# PI 40:7

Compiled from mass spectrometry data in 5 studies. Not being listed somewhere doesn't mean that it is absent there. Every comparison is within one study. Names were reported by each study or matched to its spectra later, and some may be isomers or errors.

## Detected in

liver (Eleutheronema tetradactylum)	1 study
blood plasma (Gadus morhua)	1 study
heart left ventricle (Homo sapiens)	1 study
heart (Mus musculus)	1 study
ovary (Mytilus edulis)	1 study
testis (Mytilus edulis)	1 study

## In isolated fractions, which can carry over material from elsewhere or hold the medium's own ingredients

liver, microsomes (Gadus morhua)	1 study

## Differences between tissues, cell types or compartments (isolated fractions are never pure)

ovary vs testis, in Mytilus edulis: 1.5x higher (n=43)